**PE P-18:0_22:5**

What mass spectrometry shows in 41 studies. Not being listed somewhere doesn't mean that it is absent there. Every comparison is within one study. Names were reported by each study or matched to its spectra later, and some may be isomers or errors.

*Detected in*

- blood plasma (Homo sapiens) | 4 studies
- liver (Mus musculus) | 4 studies
- heart (Mus musculus) | 3 studies
- coelomic fluid (Azumapecten farreri) | 1 study
- HCT116 cells (Homo sapiens) | 1 study
- iPSC-derived brain organoids (Homo sapiens) | 1 study
- HEC-1-B cells (Homo sapiens) | 1 study
- cortical organoids (Homo sapiens) | 1 study
- SH-SY5Y cells (Homo sapiens) | 1 study
- gingiva (Homo sapiens) | 1 study
- meningioma (Homo sapiens) | 1 study
- MRC-5 cells (Homo sapiens) | 1 study
- MRC-5 cells (Homo sapiens with Human betaherpesvirus 5) | 1 study
- OVCAR-8 cells (Homo sapiens) | 1 study
- cerebral cortex (Homo sapiens) | 1 study
- PANC-1 cells (Homo sapiens) | 1 study
- SW1990 cells (Homo sapiens) | 1 study
- gastrocnemius muscle (Mus musculus) | 1 study
- EO771 cells (Mus musculus) | 1 study
- skin wound (Mus musculus) | 1 study
- blood plasma (Mus musculus) | 1 study
- spleen B cells (Mus musculus) | 1 study
- skin (Mus musculus) | 1 study
- colon (Mus musculus) | 1 study
- C2C12 cells (Mus musculus) | 1 study
- colorectal tumor (Mus musculus) | 1 study
- brain (Mus musculus) | 1 study
- eye (Mus musculus) | 1 study
- testis (Mus musculus) | 1 study
- retina (Mus musculus) | 1 study
- skeletal muscle satellite cells (Ovis aries) | 1 study
- left ventricle (Papio anubis) | 1 study
- backfat (Sus scrofa) | 1 study
- liver (Sus scrofa) | 1 study
- blubber (Tursiops truncatus) | 1 study

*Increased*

- palmitoleic acid (5 µM, 2 days) vs DMSO — mouse EO771 breast cancer cells — 1.6-fold (n=3)

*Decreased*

- steroid-induced ONFH stage III/IV vs stage I/II — blood plasma of adult humans — 1.7-fold (n=9)
- FH-wildtype RCC vs no-tumor controls — human blood plasma — 1.8-fold (n=10)
- ECI2 overexpression vs negative control vector — human HCT116 colorectal cancer cells — 1.7-fold (n=3)
- PEX3 knockout vs non-targeting control, both uninfected — human MRC-5 lung fibroblasts — 2.3-fold (n=3)
- PEX3 knockout vs non-targeting control, both HCMV-infected — human MRC-5 lung fibroblasts — 2.1-fold (n=3)